## Phosphatidylinositols and phosphatidic acids detected in human plasma from psoriasis patients and healthy controls (negative ion mode)

Fasting EDTA plasma was collected from people with new-onset, untreated psoriasis and from healthy volunteers, and lipids were extracted with isopropanol. The extracts were profiled by reversed-phase liquid chromatography with high-resolution mass spectrometry in negative ion mode, which suits acidic phospholipids such as phosphatidylinositol (PI) and phosphatidic acid (PA). Names were assigned from accurate mass, retention behaviour and fragmentation spectra.

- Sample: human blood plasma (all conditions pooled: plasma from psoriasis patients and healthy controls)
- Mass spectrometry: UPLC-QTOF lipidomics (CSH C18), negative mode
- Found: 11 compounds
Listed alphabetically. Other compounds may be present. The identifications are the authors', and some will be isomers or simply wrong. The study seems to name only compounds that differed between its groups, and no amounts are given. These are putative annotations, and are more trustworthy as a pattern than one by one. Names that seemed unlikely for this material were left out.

- PA 38:4
- PA 40:6
- PI 16:0_16:0
- PI 16:0_16:1
- PI 16:0_18:1
- PI 16:0_20:4
- PI 18:0_20:2
- PI 18:0_20:3
- PI 18:0_22:4
- PI 18:1_18:2
- PI 18:1_20:3

Most names are phosphatidylinositols, mainly with a palmitoyl (16:0) or stearoyl (18:0) chain paired with an unsaturated one such as arachidonate (20:4). The names cover only the features the study chose to identify, which were those differing between patients and controls, so this is a small selection and not a full inventory of plasma lipids.